**Asn-Pro**

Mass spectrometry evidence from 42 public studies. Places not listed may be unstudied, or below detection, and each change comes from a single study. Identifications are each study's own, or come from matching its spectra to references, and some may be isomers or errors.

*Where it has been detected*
• feces (Mus musculus)  6 studies
• feces (Homo sapiens)  4 studies
• colon contents (Mus musculus)  3 studies
• cecal contents (Mus musculus)  2 studies
• feces (Andrias davidianus)  1 study
• polyp (Aurelia coerulea)  1 study
• polyp (Aurelia coerulea with Bacillus paramycoides)  1 study
• whole larva (Bombyx mori)  1 study
• feces (Bos taurus)  1 study
• feces (Capra hircus)  1 study
• seed (Chenopodium album)  1 study
• seed (Chenopodium quinoa)  1 study
• hindgut (Cyprinus carpio)  1 study
• hindgut (Cyprinus carpio with Aeromonas hydrophila)  1 study
• mycelium (Diaporthe nobilis with Bacillus velezensis)  1 study
• mycelium (Fusarium oxysporum)  1 study
• cecal contents (Gallus gallus)  1 study
• cecum (Gallus gallus)  1 study
• liver (Gallus gallus)  1 study
• AGS cells (Homo sapiens)  1 study
• intestinal contents (Mus musculus)  1 study
• feces (Mus musculus with Romboutsia ilealis)  1 study
• feces (Mus musculus with Limosilactobacillus fermentum)  1 study
• intestine (Mus musculus)  1 study
• colonic contents (Mus musculus)  1 study
• gut contents (Mus musculus)  1 study
• cultured cells (Nostoc sp.)  1 study
• cultured cells (Proteus mirabilis)  1 study
• feces (Rhinolophus ferrumequinum)  1 study
• cultured cells (Staphylococcus aureus)  1 study
• feces (Sus scrofa)  1 study

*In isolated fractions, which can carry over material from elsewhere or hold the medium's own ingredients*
• cell suspension culture, soluble fraction (Arabidopsis thaliana)  1 study
• cultured cells, culture medium (Bacillus sp. HC-1)  1 study
• cultured cells, culture medium (Enterococcus faecium)  1 study
• cultured cells, culture medium (Gordonia sp. HAEJ-1)  1 study
• cultured cells, culture medium (Lacticaseibacillus rhamnosus)  1 study
• cultured cells, culture medium (Leucobacter sp. HA-1 with Bacillus sp. HC-1)  1 study
• cultured cells, culture medium (Leucobacter sp. HA-1 with Gordonia sp. HAEJ-1)  1 study
• cultured cells, culture medium (Limosilactobacillus fermentum)  1 study
• cultured cells, culture medium (Pseudarthrobacter oxydans)  1 study

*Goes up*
• liver of 90-week-old Rhode Island Red hens; mild to moderate hepatic steatosis vs healthy liver: 1.9x (n=7)